## Heart acylcarnitines across age, diet and leptin deficiency in mice

Heart ventricles were collected from wild-type and leptin-deficient ob/ob mice that were fed either standard chow or a high-fat diet. The animals were sampled at several ages between two and fourteen months. Ob/ob mice lack leptin and become hyperphagic, obese and insulin resistant. Acylcarnitines, the carnitine esters that carry fatty acids into mitochondria, were measured by targeted LC-MS/MS as a readout of how cardiac fatty-acid supply compares with oxidation.

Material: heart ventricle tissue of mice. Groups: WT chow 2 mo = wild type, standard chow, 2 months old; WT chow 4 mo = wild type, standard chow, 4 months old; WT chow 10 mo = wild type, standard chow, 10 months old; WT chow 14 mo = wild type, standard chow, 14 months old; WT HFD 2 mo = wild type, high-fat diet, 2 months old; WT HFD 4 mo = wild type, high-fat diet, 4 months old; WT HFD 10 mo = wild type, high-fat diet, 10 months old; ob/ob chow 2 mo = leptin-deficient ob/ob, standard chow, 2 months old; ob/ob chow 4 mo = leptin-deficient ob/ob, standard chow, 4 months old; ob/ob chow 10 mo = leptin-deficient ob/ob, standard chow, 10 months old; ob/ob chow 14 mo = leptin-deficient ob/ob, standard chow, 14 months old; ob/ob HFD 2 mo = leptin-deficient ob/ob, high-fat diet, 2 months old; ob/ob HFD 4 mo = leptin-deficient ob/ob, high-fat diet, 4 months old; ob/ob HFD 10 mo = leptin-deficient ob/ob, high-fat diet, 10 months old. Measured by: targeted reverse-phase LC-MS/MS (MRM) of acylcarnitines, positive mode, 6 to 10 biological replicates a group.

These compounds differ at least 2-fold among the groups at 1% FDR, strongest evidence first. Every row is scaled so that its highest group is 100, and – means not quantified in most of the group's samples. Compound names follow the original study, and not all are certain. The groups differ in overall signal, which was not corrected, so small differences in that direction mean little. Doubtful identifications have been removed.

name,WT chow 2 mo,WT chow 4 mo,WT chow 10 mo,WT chow 14 mo,WT HFD 2 mo,WT HFD 4 mo,WT HFD 10 mo,ob/ob chow 2 mo,ob/ob chow 4 mo,ob/ob chow 10 mo,ob/ob chow 14 mo,ob/ob HFD 2 mo,ob/ob HFD 4 mo,ob/ob HFD 10 mo
CAR 8:1,3,2,2,<1,59,100,72,3,2,1,<1,47,61,38
CAR 18:2,7,5,9,15,33,62,59,5,5,5,2,100,47,36
CAR 12:0,23,17,20,23,40,84,70,21,23,18,5,100,63,38
Adipoylcarnitine,22,18,23,23,41,78,69,19,28,20,5,100,61,40
CAR 18:1,12,8,13,23,33,53,57,17,23,19,6,100,52,46
CAR 20:2,31,22,34,28,67,78,100,17,22,16,6,96,70,33
CAR 14:2,29,19,18,19,48,100,92,18,20,15,7,71,73,40
CAR 16:0,24,17,24,36,37,56,59,23,23,19,8,100,54,42
CAR 16:1,21,11,22,39,38,67,67,25,37,27,8,100,69,51
CAR 18:2;OH,33,18,20,29,47,87,96,22,17,18,9,100,82,53
CAR 18:0,50,30,35,32,65,77,74,30,41,32,17,100,61,27
Hydroxyhexadecenoylcarnitine,72,39,37,49,33,61,73,100,85,55,21,73,68,50
CAR 20:0,100,77,66,33,78,80,84,43,82,34,14,85,62,34
CAR 6:0,55,61,100,44,70,98,83,43,45,52,15,76,85,53
CAR 4:0,78,75,100,64,85,98,82,55,65,57,35,68,99,66

Long-chain species such as CAR 16:0, CAR 18:1 and CAR 18:2 are higher in every high-fat-fed group than in the chow groups of either genotype. Their peak is in young ob/ob mice on the high-fat diet. Short-chain CAR 4:0 and CAR 6:0 vary much less with diet. The 14-month ob/ob chow group is at or near the lowest level for almost every acylcarnitine, so that group should be read with caution.